# Root metabolite changes in zucchini (Cucurbita pepo) seedlings after one day of 200 mM NaCl (positive ion mode)

Zucchini seedlings (cultivar Xinhu 105) were placed in aerated 200 mM NaCl or in plain water for one day, and their roots were compared by widely targeted LC-MS/MS in positive-ion mode. Salt at this level imposes osmotic stress and sodium toxicity, which plants commonly answer by accumulating compatible solutes and adjusting amino acid metabolism.

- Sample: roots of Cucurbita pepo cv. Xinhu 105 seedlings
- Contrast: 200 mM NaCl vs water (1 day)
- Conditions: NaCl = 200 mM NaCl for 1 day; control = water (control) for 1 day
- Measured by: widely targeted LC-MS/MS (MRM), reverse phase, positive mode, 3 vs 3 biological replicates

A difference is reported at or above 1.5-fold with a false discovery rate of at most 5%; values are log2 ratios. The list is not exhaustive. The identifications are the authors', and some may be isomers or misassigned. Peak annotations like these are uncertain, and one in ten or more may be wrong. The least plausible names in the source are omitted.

Of 132 compounds tested, 24 were higher and 21 lower in “NaCl” than in “control”.

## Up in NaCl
- N-Acetylarginine | +1.8, 3/3 agree
- Betaine (tentative) | +1.6, 3/3 agree
- Oleic acid | +1.5, 3/3 agree
- LPE 18:1 (tentative) | +1.4, 3/3 agree
- 4-Hydroxycinnamic acid | +1.4, 3/3 agree
- 2-Aminoadipic acid | +1.3, 3/3 agree
- Thiamine | +1.1, 3/3 agree
- Gln-Ile | +1.1, 3/3 agree
- N-Feruloyltyramine | +1.1, 3/3 agree
- Valine | +1.0, 3/3 agree
- Leucine (tentative) | +1.0, 3/3 agree
- Glu-Tyr | +1.0, 3/3 agree
- Isoleucine (tentative) | +1.0, 3/3 agree
- Glycerophosphocholine | +0.9, 3/3 agree
- S-Adenosylmethionine | +0.8, 3/3 agree
- Pipecolic acid | +0.8, 3/3 agree
- IMP | +0.8, 3/3 agree
- Phosphocholine | +0.8, 3/3 agree
- Phenylalanine | +0.7, 3/3 agree
- Adenosine (tentative) | +0.7, 3/3 agree
- Glutamic acid | +0.7, 3/3 agree
- Ile-Asn | +0.6, 3/3 agree
- Ornithine | +0.6, 3/3 agree
- Tryptophan | +0.6, 3/3 agree

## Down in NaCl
- MG 18:3 (tentative) | -2.2, 3/3 agree
- Citrulline | -2.2, 3/3 agree
- 12-OPDA | -2.1, 3/3 agree
- Isopentenyladenosine | -1.6, 3/3 agree
- Asp-Met | -1.5, 3/3 agree
- Arginine | -1.4, 3/3 agree
- Asp-Lys | -1.4, 3/3 agree
- FA 18:3 | -1.3, 3/3 agree
- 9-OxoODE (tentative) | -1.2, 3/3 agree
- Cucurbitacin I | -1.2, 3/3 agree
- Cys-Gly | -0.9, 3/3 agree
- Tyramine | -0.9, 3/3 agree
- N-Hydroxypipecolic acid | -0.8, 3/3 agree
- MG 18:3 | -0.8, 3/3 agree
- MG 18:2 (tentative) | -0.8, 3/3 agree
- Nicotinamide | -0.7, 3/3 agree
- Lys-Tyr | -0.7, 3/3 agree
- Homoserine | -0.7, 3/3 agree
- Glutathione | -0.7, 3/3 agree
- Phe-Ser | -0.6, 3/3 agree
- Choline | -0.6, 3/3 agree

Glycine betaine rises about threefold, and the branched-chain amino acids valine, leucine and isoleucine about twofold, fitting osmotic adjustment and stress-induced protein turnover. Citrulline and arginine drop, as do the oxylipin 12-OPDA and the cytokinin isopentenyladenosine.